5alpha-Pregnane-3beta,20beta-diol monosulfate

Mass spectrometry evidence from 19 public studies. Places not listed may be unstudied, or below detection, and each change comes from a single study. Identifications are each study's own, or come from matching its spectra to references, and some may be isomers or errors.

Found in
- blood plasma (Homo sapiens): 10 studies
- blood serum (Homo sapiens): 6 studies
- feces (Homo sapiens): 2 studies
- feces (Felis catus): 1 study
- colostrum (Homo sapiens): 1 study
- meconium (Homo sapiens): 1 study

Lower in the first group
- male vs female participants, mixed healthy and pediatric disease cohort, in human blood plasma (EDTA) from a pediatric hospital cohort: 1.7-fold (n=79)